== PS 42:6 ==

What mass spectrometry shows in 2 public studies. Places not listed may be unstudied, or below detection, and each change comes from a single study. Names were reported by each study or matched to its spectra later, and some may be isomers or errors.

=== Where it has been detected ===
* cerebral cortex (Mus musculus)  1 study
* ovary (Mytilus edulis)  1 study
* testis (Mytilus edulis)  1 study

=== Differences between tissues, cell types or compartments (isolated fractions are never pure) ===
* Mytilus edulis; ovary vs testis: 2.1× lower (n=43)